Title: Annotated secondary metabolites in peeled stem of kava (Piper methysticum)

Inner stem tissue, left after removing the peel, was taken from dried, mature kava plants of the Loa Leka cultivar grown in Fiji. Ethanol extracts of the powdered material were profiled by reverse-phase LC-MS in negative mode. Compounds were assigned by accurate mass against metabolite databases.

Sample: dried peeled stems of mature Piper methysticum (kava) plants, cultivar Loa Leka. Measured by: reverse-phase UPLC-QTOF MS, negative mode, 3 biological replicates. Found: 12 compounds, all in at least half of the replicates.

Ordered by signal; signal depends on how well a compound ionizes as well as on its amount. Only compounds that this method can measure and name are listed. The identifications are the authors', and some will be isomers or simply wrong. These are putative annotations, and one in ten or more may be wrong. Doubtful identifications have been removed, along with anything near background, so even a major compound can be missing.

Flavokawain B; Flavokawain A; 11-Hydroxy-12-methoxydihydrokawain; Bornyl ferulate; 3,4-Methylenedioxycinnamic acid; Bornyl caffeate; Methysticin; Dihydromethysticin; Phenylacetic acid; Dihydrokavain; Bornyl p-coumarate.
Cinnamic acid.

Flavokawains B and A give roughly equal, leading signals, followed by 11-hydroxy-12-methoxydihydrokawain. Kavalactones such as methysticin and dihydromethysticin are detected at lower intensity, which in negative electrospray does not necessarily mean low content.